Untargeted metabolite survey of syngeneic rat lung grafts four weeks after orthotopic transplantation

Left lungs from Brown Norway rats were transplanted orthotopically into genetically identical Brown Norway recipients. Because donor and recipient match, these grafts serve as the non-rejecting control for a chronic rejection model, which uses MHC-mismatched Lewis recipients. Recipients received the calcineurin inhibitor cyclosporin A from the first week, and grafts were harvested at the end of week four. Tissue from the same region of each graft was extracted in methanol–water and profiled by reverse-phase LC-MS in positive and negative ion modes.

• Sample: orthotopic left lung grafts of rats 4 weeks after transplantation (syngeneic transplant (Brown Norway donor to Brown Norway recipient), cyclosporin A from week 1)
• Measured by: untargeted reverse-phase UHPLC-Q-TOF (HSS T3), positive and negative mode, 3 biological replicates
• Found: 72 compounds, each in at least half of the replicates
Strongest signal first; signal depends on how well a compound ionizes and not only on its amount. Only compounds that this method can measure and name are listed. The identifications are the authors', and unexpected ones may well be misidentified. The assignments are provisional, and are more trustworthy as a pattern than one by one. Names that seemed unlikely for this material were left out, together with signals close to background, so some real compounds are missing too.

Compound	Seen in
LPC 18:0	3/3
LPE O-16:0	3/3
LPS 18:0	3/3
Leucine	3/3
LPG 16:0	3/3
Docosahexaenoic acid	3/3
LPC P-18:0	3/3
Docosapentaenoic acid	3/3
LPE 16:0	3/3
LPE 18:0	2/3
LPC P-16:0	3/3
LPC O-16:0	3/3
LPC 16:1	3/3
15-HETE	3/3
CAR 16:0	3/3
Glutathione disulfide	3/3
MG 18:1	3/3
EPA	3/3
Palmitoleic acid	3/3
LPC 15:0	3/3
Phenylalanine	3/3
LPC 20:2	2/3
LPC 18:2	2/3
Glycerophosphocholine	3/3
LPC 20:4	2/3
LPE 18:2	2/3
Citric acid	3/3
Pipecolic acid	3/3
CAR 14:0	3/3
Pro-Ile	3/3
Sphingosine	3/3
LPC 22:4	2/3
MG 20:4	2/3
LPE 16:1	3/3
CAR 4:0	3/3
Spermine	3/3
Dimethylarginine	3/3
gamma-Glu-Leu	3/3
LPC 18:3	3/3
Aspartic acid	3/3
Uracil	3/3
CAR 3:0	3/3
Cer 18:1;O2/16:0	2/3
Sphinganine	3/3
CAR 6:0	3/3
S-Lactoylglutathione	3/3
9,10-DiHOME	2/3
Glutamine	3/3
Sedoheptulose 7-phosphate	3/3
Ergothioneine	3/3
Histidine	3/3
Indoxyl sulfate	3/3
Xanthosine	2/3
N-Lactoyl-phenylalanine	3/3
ADP	3/3
S-Adenosylmethionine	3/3
CAR 8:0	3/3
CMP	3/3
Biliverdin	3/3
Hippuric acid	3/3
5'-Methylthioadenosine	3/3
PC O-18:0/2:0	2/3
Uric acid	3/3
LPC 22:5	2/3
gamma-Glu-Tyr	3/3
N-Acetylmethionine	3/3
Methionine	3/3
Tyrosine	3/3
Threonine	2/3
CAR 18:1	2/3
Tyr-Gly	3/3
Ser-Phe	2/3

Lysophospholipids lead the list, chiefly lysophosphatidylcholines and lysophosphatidylethanolamines, several of them ether or plasmalogen species, together with polyunsaturated fatty acids such as docosahexaenoic and docosapentaenoic acid. Signal intensities depend on how well each compound ionizes, so ranks across chemical classes are not a guide to relative amounts. Lung tissue holds blood, and circulating microbial co-metabolites such as indoxyl sulfate and hippuric acid probably come at least partly from it.